Title: Metabolites detected in winter needles of wild-type Chinese cedar (Cryptomeria fortunei), negative-ion LC-MS

Needles were taken from a normal Cryptomeria fortunei clone whose foliage turns yellowish-brown during cold winters. They came from the upper and middle parts of secondary lateral branches during the winter discoloration period. Methanol–water extracts were profiled by reverse-phase liquid chromatography with high-resolution mass spectrometry in negative ion mode. Compounds were identified by matching against public and in-house spectral databases.

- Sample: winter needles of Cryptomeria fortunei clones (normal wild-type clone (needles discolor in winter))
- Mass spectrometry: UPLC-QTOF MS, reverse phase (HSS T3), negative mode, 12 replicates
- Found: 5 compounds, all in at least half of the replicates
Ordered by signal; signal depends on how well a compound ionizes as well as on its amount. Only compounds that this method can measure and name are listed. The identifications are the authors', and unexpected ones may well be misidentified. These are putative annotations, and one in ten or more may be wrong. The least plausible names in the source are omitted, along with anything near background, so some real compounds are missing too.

- Avicularin
- Afzelin
- Chlorogenic acid
- Citrulline
- 4-Hydroxybenzoic acid

Flavonol glycosides lead this list: avicularin, a quercetin arabinoside, and afzelin, a kaempferol rhamnoside, rank above chlorogenic acid and the other phenolics. This fits the flavonoid-rich character of conifer needles in winter. Ranks reflect ion intensity, which depends on how readily each compound ionizes, so they are not direct comparisons of amount between compounds. The replicates come from needles pooled from three trees of a single clone, so they represent one genotype, not independent individuals.